**Metabolites of mouse liver after PBS gavage (HILIC, negative ion mode)**

Mouse livers were collected from control animals given phosphate-buffered saline by oral gavage. They served as the comparison group in a study of whether the gut fungus Rhizopus microsporus var. rhizopodiformis, enriched in people with metabolic-associated fatty liver disease, promotes fat accumulation in the liver. Small polar and acidic molecules were extracted from the tissue and measured by hydrophilic-interaction chromatography with negative-mode mass spectrometry.

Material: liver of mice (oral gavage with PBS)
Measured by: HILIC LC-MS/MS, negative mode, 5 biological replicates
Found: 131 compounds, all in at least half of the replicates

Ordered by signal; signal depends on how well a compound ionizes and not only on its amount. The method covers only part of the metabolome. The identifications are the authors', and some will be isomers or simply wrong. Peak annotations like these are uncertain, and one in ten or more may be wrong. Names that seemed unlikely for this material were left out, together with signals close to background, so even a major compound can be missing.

rank	name
1	Tauroursodeoxycholic acid
2	Oleic acid
3	Tauro-beta-muricholic acid
4	Palmitic acid
5	Arachidonic acid
6	Taurine
7	Lactic acid
8	Stearic acid
9	Hypoxanthine
10	FA 22:6
11	PE 16:0_20:4
12	Palmitoleic acid
13	Allantoin
14	Malic acid
15	Xanthine
16	Pyruvic acid
17	Taurocholic acid
18	Cholesterol sulfate
19	Docosapentaenoic acid
20	alpha-Linolenic acid
21	PE 18:0_22:6
22	2-Hydroxybutyric acid
23	Leucine
24	LPE 18:0
25	Alanine
26	FA 22:4
27	Myristic acid
28	EPA
29	FA 20:2
30	Glutamine
31	FA 20:1
32	Uracil
33	Pyroglutamic acid
34	Pantothenic acid
35	Indoxyl sulfate
36	Glutamic acid
37	2-Hydroxy-3-methylbutyric acid
38	p-Cresol sulfate
39	beta-Muricholic acid
40	Phenylalanine
41	13-HODE
42	Valine
43	LPE 18:2
44	Glutathione disulfide
45	Heptadecanoic acid
46	Fructose
47	N6-Acetyllysine
48	PE P-16:0_20:4
49	Glucose 6-phosphate
50	Pentadecanoic acid
51	2-Hydroxyglutaric acid
52	Deoxycholic acid
53	UMP
54	Glycine
55	N-Acetylglutamic acid
56	PE P-16:0/22:6
57	IMP
58	PE P-18:0/20:4
59	Xanthosine
60	3-Hydroxyisovaleric acid
61	Val-Ile
62	UDP-N-acetylglucosamine
63	1,5-Anhydroglucitol
64	Pyrophosphate
65	PS 18:0_20:4
66	Fumaric acid
67	3-Methyl-2-oxovaleric acid
68	Ribose 1-phosphate
69	alpha-Muricholic acid
70	Phe-Val
71	Lauric acid
72	PS 18:0_22:6
73	Histidine
74	Glucuronic acid
75	Serine
76	Phe-Leu
77	Ala-Ala
78	Threonic acid
79	4-Hydroxyproline
80	Deoxyinosine
81	Phenylacetylglycine
82	Caproic acid
83	Deoxyguanosine
84	PE P-18:0/22:6
85	Tryptophan
86	N-Glycolylneuraminic acid
87	Capric acid
88	Glutaric acid
89	Glyceric acid
90	Asparagine
91	Deoxyuridine
92	Ser-Ala
93	LPE 16:1
94	Sarcosine
95	Pro-Leu
96	Glycolic acid
97	Ribulose 5-phosphate
98	CDP-choline
99	Ala-Gly
100	Val-Pro
101	Pro-Ile
102	Cysteine-glutathione disulfide
103	N-Acetylglucosamine 6-phosphate
104	Thymidine
105	Uric acid
106	Thr-Leu
107	p-Cresol glucuronide
108	gamma-Glu-Glu
109	Gly-Gly
110	2-Oxoglutaric acid
111	Ala-Tyr
112	3-Phosphoglyceric acid
113	Ala-Ile
114	2-Aminobutyric acid
115	CMP
116	N-Acetylaspartic acid
117	Glycerol 3-phosphate
118	N-Acetylglucosamine
119	gamma-Glu-Gln
120	Ala-Phe
121	gamma-Glu-Leu
122	Glu-Ala
123	Ala-Asp
124	Creatine
125	UDP-glucose
126	N-Acetylneuraminic acid
127	UDP-glucuronic acid
128	3-Ureidopropionic acid
129	Fructose 1,6-bisphosphate
130	Orotic acid
131	Pro-Ala

Taurine-conjugated bile acids lead the list, notably tauroursodeoxycholic and tauro-beta-muricholic acid. Muricholic acids are characteristic of rodents, whose livers make them from chenodeoxycholic acid. Free long-chain fatty acids such as oleic, palmitic and arachidonic acid are also among the strongest signals, and gut-microbial products like indoxyl sulfate and p-cresol sulfate are detected.